Adrenic acid

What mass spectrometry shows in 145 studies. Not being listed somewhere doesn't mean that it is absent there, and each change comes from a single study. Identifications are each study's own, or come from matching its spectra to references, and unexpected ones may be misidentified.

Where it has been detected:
* blood serum (Mus musculus): 13 studies
* blood serum (Homo sapiens): 12 studies
* feces (Mus musculus): 9 studies
* blood plasma (Homo sapiens): 8 studies
* feces (Homo sapiens): 7 studies
* liver (Mus musculus): 6 studies
* cecal contents (Mus musculus): 6 studies
* colon contents (Mus musculus): 6 studies
* blood serum (Rattus norvegicus): 6 studies
* cecal contents (Gallus gallus): 4 studies
* blood plasma (Mus musculus): 3 studies
* colon (Mus musculus): 3 studies
* blood plasma (Bos taurus): 2 studies
* blood serum (Bos taurus): 2 studies
* hippocampus (Mus musculus): 2 studies
* testis (Mus musculus): 2 studies
* liver (Oncorhynchus mykiss): 2 studies
* liver (Rattus norvegicus): 2 studies
* blood plasma (Sus scrofa): 2 studies
* subcutaneous adipose tissue (Sus scrofa): 2 studies
* retroperitoneal adipose tissue (Sus scrofa): 2 studies
* skin (Ahaetulla prasina): 1 study
* larva (Anisakis simplex): 1 study
* liver (Bos grunniens): 1 study
* colostrum (Bos taurus): 1 study
* ovary (Canis lupus familiaris): 1 study
* blood serum (Capra hircus): 1 study
* ovary (Capra hircus): 1 study
* uterus (Capra hircus): 1 study
* oocytes (Crassostrea gigas): 1 study
* CHO cells (Cricetulus griseus): 1 study
* intestinal contents (Cyprinus carpio): 1 study
* lung (Gallus gallus): 1 study
* lung (Gallus gallus with Avian orthoavulavirus 1): 1 study
* NCI-H28 cells (Homo sapiens): 1 study
* aortic valve (Homo sapiens): 1 study
* diabetic foot ulcer (Homo sapiens with Staphylococcus aureus): 1 study
* platelets (Homo sapiens): 1 study
* kidney (Homo sapiens): 1 study
* biliary organoids (Homo sapiens): 1 study
* breast (Homo sapiens): 1 study
* uterine fluid (Homo sapiens): 1 study
* activated T cells (Homo sapiens): 1 study
* follicular fluid (Homo sapiens): 1 study
* anterior insular cortex (Macaca fascicularis): 1 study
* parietal cortex (Macaca fascicularis): 1 study
* primary visual cortex (Macaca fascicularis): 1 study
* feces (Manis javanica with Manis pentadactyla): 1 study
* glioblastoma (Mus musculus): 1 study
* bone marrow-derived dendritic cells (Mus musculus): 1 study
* ileal contents (Mus musculus): 1 study
* enthesis interstitial fluid (Mus musculus): 1 study
* tumor-associated macrophages (Mus musculus): 1 study
* femur (Mus musculus): 1 study
* hepatocellular carcinoma (Mus musculus): 1 study
* RAW264.7 cells (Mus musculus): 1 study
* mammary tumor (Mus musculus): 1 study
* jejunum (Mus musculus): 1 study
* medial prefrontal cortex (Mus musculus): 1 study
* intestinal contents (Mus musculus): 1 study
* frontal lobe (Mus musculus): 1 study
* skeletal muscle (Mus musculus): 1 study
* heart (Mus musculus): 1 study
* subcutaneous adipose tissue (Mus musculus): 1 study
* gut contents (Mus musculus): 1 study
* stomach (Mus musculus): 1 study
* bronchoalveolar lavage fluid (Mus musculus): 1 study
* bronchoalveolar lavage fluid (Mus musculus with Influenza A virus): 1 study
* uterus (Mus musculus): 1 study
* cerebral cortex (Mus musculus): 1 study
* articular cartilage (Mus musculus): 1 study
* bone marrow stromal cells (Mus musculus): 1 study
* bone marrow monocytes (Mus musculus): 1 study
* blood serum (Oreochromis niloticus): 1 study
* abdominal aorta (Oryctolagus cuniculus): 1 study
* blood plasma (Ovis aries): 1 study
* blood serum (Ovis aries): 1 study
* blood plasma (Rattus norvegicus): 1 study
* myocardium (Rattus norvegicus): 1 study
* inguinal white adipose tissue (Rattus norvegicus): 1 study
* abdominal subcutaneous adipose tissue (Sus scrofa): 1 study
* perivascular adipose tissue (Sus scrofa): 1 study
* bone marrow adipose tissue (Sus scrofa): 1 study
* mesenteric adipose tissue (Sus scrofa): 1 study
* epicardial adipose tissue (Sus scrofa): 1 study
* omental adipose tissue (Sus scrofa): 1 study
* intermuscular adipose tissue (Sus scrofa): 1 study
* mammary adipose tissue (Sus scrofa): 1 study
* pericardial adipose tissue (Sus scrofa): 1 study
* perirenal adipose tissue (Sus scrofa): 1 study
* spleen-associated adipose tissue (Sus scrofa): 1 study
* blood serum (Sus scrofa): 1 study

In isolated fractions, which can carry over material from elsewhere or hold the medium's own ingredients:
* PANC-1 cells, culture medium (Homo sapiens): 1 study

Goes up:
* 10 mM lactic acid vs control medium (12 days) — human T cells expanded in culture from peripheral blood mononuclear cells after anti-CD3/CD28 activation — 2.2× (n=4)
* high-fat diet (NAFLD) vs standard chow, 12 weeks — blood serum of male C57BL/6 mice — 1.9× (n=9)
* critical vs asymptomatic COVID-19 — serum of adult COVID-19 patients without major comorbidities — 2.6× (n=5)
* fatal vs asymptomatic COVID-19 — serum of adult COVID-19 patients without major comorbidities — 2.9× (n=16)
* tumour vs adjacent normal tissue, patients over 65 — breast tissue from women with hormone receptor-positive invasive breast cancer — 3.1× (n=9)
* influenza X31 infection (day 3) vs mock — bronchoalveolar lavage fluid of C57BL/6 mice — 12× (n=10)
* influenza X31 infection (day 7) vs mock — bronchoalveolar lavage fluid of C57BL/6 mice — 11× (n=10)
* influenza X31 infection (day 11) vs mock — bronchoalveolar lavage fluid of C57BL/6 mice — 2.8× (n=10)
* influenza PR8 infection, 200 PFU (day 3) vs mock — bronchoalveolar lavage fluid of C57BL/6 mice — 5.9× (n=10); this study has 2 more such comparisons
* influenza PR8 infection (day 3) vs PBS mock — bronchoalveolar lavage fluid of C57BL/6 mice — 5.2× (n=5)
* influenza PR8 infection (day 6) vs PBS mock — bronchoalveolar lavage fluid of C57BL/6 mice — 23× (n=5)
* influenza PR8 infection (day 9) vs PBS mock — bronchoalveolar lavage fluid of C57BL/6 mice — 45× (n=5)
* influenza PR8 infection (day 11) vs PBS mock (day 11) — bronchoalveolar lavage fluid of C57BL/6 mice — 6.4× (n=5)
* influenza X31 day 3 vs mock (PBS, day 13) — bronchoalveolar lavage fluid of C57BL/6 mice — 8.6× (n=4)
* influenza X31 day 5 vs mock (PBS, day 13) — bronchoalveolar lavage fluid of C57BL/6 mice — 17× (n=4)
* influenza X31 day 7 vs mock (PBS, day 13) — bronchoalveolar lavage fluid of C57BL/6 mice — 14× (n=4)
* influenza X31 day 10 vs mock (PBS, day 13) — bronchoalveolar lavage fluid of C57BL/6 mice — 2.7× (n=4); this study has 4 more such comparisons
* non-absorbable antibiotics vs saline, both after total lung irradiation — feces of mice — 2.8× (n=6)
* doxorubicin (5 mg/kg weekly, 5 weeks) vs saline — feces of male C57BL/6 mice — 2× (n=8)
* 3% DSS colitis (7 days) vs untreated control — feces of male BALB/c mice — 3.4× (n=8)
* PCOS model (high-fat diet + DHEA) vs normal chow + vehicle — feces of female C57BL/6 mice — 130× (n=6)
* inflammatory bowel disease vs healthy controls — human feces — 5.9× (n=43)
* chronic unpredictable mild stress (4 weeks) vs unstressed control — hippocampus of male C57BL/6J mice — 1.7× (n=6)
* ccRCC tumour vs adjacent normal kidney — surgically resected human kidney tissue from clear cell renal cell carcinoma patients — 2.1× (n=11)

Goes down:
* non-functioning pituitary neuroendocrine tumor vs healthy — human blood serum — 1.5× (n=17)
* Xuanbai Chengqi Decoction vs no treatment, both after intratracheal LPS — serum of male Wistar rats — 1.7× (n=6)
* lactating cows vs heifers, both under normal conditions — blood serum of Holstein dairy cattle — 1.9× (n=6)
* antibiotic cocktail vs none, both with DHA — colonic contents of mice — 16× (n=6)
* antibiotic cocktail vs none, both with EPA — colonic contents of mice — 46× (n=6)
* ampicillin vs none, both with DHA — colonic contents of mice — 25× (n=6)
* ampicillin vs none, both with EPA — colonic contents of mice — 88× (n=6); this study has 2 more such comparisons
* total lung irradiation vs no irradiation — feces of mice — 2.6× (n=6)
* antibiotic treatment vs none, both PRV-infected (2 dpi) — feces of mice — 3.1× (n=4)
* paeonol 50 mg/kg vs vehicle, both with 3% DSS colitis — feces of male BALB/c mice — 2.1× (n=7)
* paeonol 100 mg/kg vs vehicle, both with 3% DSS colitis — feces of male BALB/c mice — 3.6× (n=8)
* Yulin Tong Bu formula vs no treatment, both in PCOS model mice — feces of female C57BL/6 mice — 20× (n=6)